Lipids detected in positive ion mode in ethanolic extracts of Chlorella vulgaris biomass

Commercial dry Chlorella vulgaris biomass was subjected to freeze-thaw cycles and ultrasound, freeze-dried, and extracted with pressurised ethanol at 80 °C. The extract was analysed by reversed-phase liquid chromatography–tandem mass spectrometry in positive ion mode, which detects neutral lipids such as di- and triacylglycerols along with galactolipids and choline phospholipids. Comparisons between lipid classes are semi-quantitative.

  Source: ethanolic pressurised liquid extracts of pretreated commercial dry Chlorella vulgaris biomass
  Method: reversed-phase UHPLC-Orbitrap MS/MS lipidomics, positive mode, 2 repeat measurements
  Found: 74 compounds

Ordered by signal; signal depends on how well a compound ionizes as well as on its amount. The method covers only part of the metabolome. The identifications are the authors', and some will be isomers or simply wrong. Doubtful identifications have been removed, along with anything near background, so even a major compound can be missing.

MGDG 16:3_18:3; DG 16:0_18:2; DG 16:0_18:3; MGDG 16:3_18:2; MGDG 16:3_18:1; PC 16:0_18:2; DG 16:0_18:1; DG 16:3_18:3; DG 16:1_18:3; MGDG 16:1_16:3; DG 16:1_18:2; PC 18:3_18:3; DG 16:2_18:3; DG 16:0_16:0; DGDG 16:3_18:3; MGDG 16:1_18:1; DGDG 16:2_18:3; DGDG 16:0_18:2; DG 18:2_18:2; TG 16:0_18:3_18:3; DG 18:2_18:3; TG 16:0_18:2_18:3; TG 16:0_18:1_18:3.
DG 18:0_18:2; PC 34:1; TG 16:0_16:0_18:2; DGDG 16:0_18:3; DG 18:3_18:3; DG 16:0_16:3; DG 16:0_16:1; DG 18:0_18:3; DGDG 16:0_18:1; TG 16:0_16:3_18:3; TG 16:1_18:1_18:1; DG 18:1_18:2; TG 16:0_16:0_18:3; LPC 16:0; MGDG 18:2_18:3; LPC 18:1; DG 16:0_16:2; DG 16:1_16:3; TG 16:0_16:1_18:2; LPC 18:2; LPC 18:3; DG 16:2_16:3; TG 18:2_18:2_18:3.
PC 34:6; TG 16:0_16:0_18:1; TG 48:1; TG 14:0_16:1_18:1; TG 16:0_18:1_18:1; TG 18:2_18:3_18:3; DG 16:1_16:2; TG 18:1_18:2_18:3; DG 18:0_18:1; DG 16:3_16:3; TG 48:0; MGDG 16:3_16:3; TG 18:1_18:1_18:3; MGDG 16:0_18:1; LPC 16:1; TG 18:0_18:1_18:2; TG 18:3_18:3_18:3; DGDG 18:1_18:3; DGDG 16:2_16:3; TG 16:1_16:1_16:1; TG 16:0_18:0_18:1; TG 18:0_18:1_18:3; TG 46:4.
MGDG 16:0_16:0; TG 46:3; TG 14:0_16:1_16:1; DGDG 18:1_18:2; DG 14:0_16:1.

Monogalactosyl diacylglycerols carrying a 16:3 chain paired with 18:3, 18:2 or 18:1 are among the most abundant species, with MGDG 16:3_18:3 leading the list; this is the chloroplast galactolipid pattern of green algae. Diacylglycerols and triacylglycerols rich in 16:0, 18:2 and 18:3 are also prominent, together with phosphatidylcholine and lysophosphatidylcholine species. Replicates are repeat injections of extracts from a single commercial biomass lot.